# Polar metabolites in mature milk of Alxa Bactrian camels (Camelus bactrianus)

Mature milk from Alxa camels, a Bactrian camel population of Inner Mongolia, was sampled at least two weeks after calving. A cold methanol–acetonitrile–water extraction removed proteins and some of the lipid, leaving mainly the hydrophilic fraction. This fraction was profiled by HILIC chromatography with positive-ion electrospray mass spectrometry.

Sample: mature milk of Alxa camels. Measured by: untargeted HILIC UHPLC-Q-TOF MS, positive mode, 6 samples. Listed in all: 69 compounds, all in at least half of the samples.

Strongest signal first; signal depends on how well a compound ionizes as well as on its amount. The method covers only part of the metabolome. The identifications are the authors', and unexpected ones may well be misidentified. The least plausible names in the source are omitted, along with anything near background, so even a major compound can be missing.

Rank	Molecule
1	Carnitine
2	Glycerophosphocholine
3	Betaine
4	CAR 2:0
5	Creatinine
6	Creatine
7	CAR 3:0
8	Lactose
9	Isobutyrylcarnitine
10	Nicotinamide
11	N-Methylhistidine
12	PC 16:0_18:2
13	Glutamic acid
14	Glutamine
15	Pantothenic acid
16	SM 34:1;O2
17	PC 14:0_16:0
18	CAR 4:0
19	CAR 6:0
20	GMP
21	PC 18:1_18:1
22	Histidine
23	3-Hydroxyisovalerylcarnitine
24	3-Hydroxybutyrylcarnitine
25	UDP-galactose
26	PE 16:0_18:2
27	LPC 16:0
28	Arginine
29	UMP
30	LPC 18:0
31	Citrulline
32	N6,N6,N6-Trimethyllysine
33	Urocanic acid
34	Thiamine
35	LPC 18:1
36	5'-Methylthioadenosine
37	1-Methyladenosine
38	Glycerophosphoethanolamine
39	LPC 14:0
40	NMN
41	Asparagine
42	Hippuric acid
43	Thiamine monophosphate
44	Glycerol 3-phosphate
45	Pro-Leu
46	LPC 15:0
47	PC 18:0_18:1
48	Guanine
49	Nicotinic acid
50	Cer 18:1;O2/16:0
51	CAR 8:0
52	Pyridoxal
53	ADMA
54	myo-Inositol
55	Pro-Pro
56	Methionine
57	LPC 17:0
58	DG 18:1_18:2
59	Pro-Hyp
60	SM 18:1;O2/18:0
61	PS 18:0_18:1
62	CAR 14:0
63	SM 18:1;O2/22:0
64	Tyrosine
65	DG 18:0_18:2
66	SM 18:1;O2/18:1
67	CAR 12:0
68	Tryptophan
69	SM 18:1;O2/24:0

Carnitine, glycerophosphocholine, betaine and acetylcarnitine head the list; all carry a quaternary ammonium group and ionize very efficiently, which inflates their rank.